== Arabidopsis ire1a ire1b double mutant versus wild type on tunicamycin: root lipids ==

Wild-type Col-0 seedlings and seedlings of a double mutant lacking IRE1A and IRE1B were grown in vitro for 14 days on medium containing tunicamycin, and their roots were profiled by lipidomics. Tunicamycin inhibits N-glycosylation in the endoplasmic reticulum and induces ER stress. The IRE1 sensors drive one arm of the plant unfolded protein response, so this comparison shows how lipids under chronic ER stress depend on IRE1.

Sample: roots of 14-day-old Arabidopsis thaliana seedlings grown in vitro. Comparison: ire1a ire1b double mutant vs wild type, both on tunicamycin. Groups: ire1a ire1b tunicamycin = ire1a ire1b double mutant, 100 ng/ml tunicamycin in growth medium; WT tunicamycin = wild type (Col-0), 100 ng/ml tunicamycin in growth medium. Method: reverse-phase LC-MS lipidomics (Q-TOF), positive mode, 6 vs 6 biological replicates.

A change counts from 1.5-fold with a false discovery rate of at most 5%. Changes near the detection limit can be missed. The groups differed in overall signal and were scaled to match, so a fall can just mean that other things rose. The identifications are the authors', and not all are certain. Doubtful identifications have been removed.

Of 90 compounds tested, 8 were higher and 1 lower in “ire1a ire1b tunicamycin” than in “WT tunicamycin”.

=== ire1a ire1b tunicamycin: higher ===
TG 16:0_16:0_18:2 or TG 14:0_18:1_18:1: 2x, 6/6 agree, q=0.0002; DG 16:0_16:0: 1.8x, 6/6 agree, q=2e-06; Cer 18:1;O3/26:0;O: 1.7x, 6/6 agree, q=8e-07; TG 16:0_16:0_18:3: 1.7x, 6/6 agree, q=1e-05; Cer 18:1;O3/22:0;O: 1.7x, 6/6 agree, q=1e-06; LPC 16:0: 1.7x, 6/6 agree, q=9e-06; Cer 18:1;O3/24:0;O: 1.6x, 6/6 agree, q=4e-05; Cer 18:1;O3/16:0;O: 1.6x, 6/6 agree, q=0.0007.

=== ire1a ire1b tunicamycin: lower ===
Docosyl caffeate: 1.6x, 6/6 agree, q=1e-06.

The mutant roots hold more neutral glycerolipids (TG and DG species) and more of several ceramides built on a trihydroxy long-chain base with hydroxylated fatty acids of 16 to 26 carbons. LPC 16:0 is also higher. Docosyl caffeate is lower.